Leaf sheath metabolite changes in wild-type rice 24 h after OsPep3 peptide spray

Wild-type japonica rice (cv. Zhonghua 11) was sprayed with 10 µM OsPep3 or a mock solution, and leaf sheaths were profiled 24 hours later by untargeted LC-MS/MS. OsPep3 is an endogenous elicitor peptide that activates immune signalling through the PEPR1/PEPR2 receptor kinases. Jasmonic acid and its precursors contribute to rice defence against sap-feeding insects such as the brown planthopper.

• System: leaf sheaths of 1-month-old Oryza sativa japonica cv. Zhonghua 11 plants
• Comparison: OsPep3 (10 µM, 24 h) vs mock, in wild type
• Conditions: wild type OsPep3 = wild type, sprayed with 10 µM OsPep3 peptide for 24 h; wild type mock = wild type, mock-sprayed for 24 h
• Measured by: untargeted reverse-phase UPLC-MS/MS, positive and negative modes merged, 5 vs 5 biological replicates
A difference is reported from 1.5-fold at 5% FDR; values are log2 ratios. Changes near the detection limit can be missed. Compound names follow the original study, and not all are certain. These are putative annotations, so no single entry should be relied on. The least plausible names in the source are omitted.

Of 44 compounds tested, 5 were higher and 3 lower in “wild type OsPep3” than in “wild type mock”.

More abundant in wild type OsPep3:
12-OPDA: +2.0, 5/5 agree, q=0.001; Palmitic acid: +1.5, 4/5 agree, q=0.02; Azelaic acid: +1.2, 5/5 agree, q=0.006; 9,10-EpOME: +1.1, 5/5 agree, q=0.006; Fructose 1,6-bisphosphate: +1.0, 5/5 agree, q=0.002.

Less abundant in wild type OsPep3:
Luteolin: -2.1, 5/5 agree, q=0.02; Apigenin: -1.6, 5/5 agree, q=0.006; Isoorientin: -1.5, 5/5 agree, q=0.02.

12-OPDA, an intermediate of jasmonic acid biosynthesis, rises about fourfold. Several fatty acids and oxylipins also increase, including palmitic acid, azelaic acid and 9,10-EpOME. The flavones luteolin and apigenin and the flavone C-glycoside isoorientin fall, and identifications in this untargeted survey rest on database matching.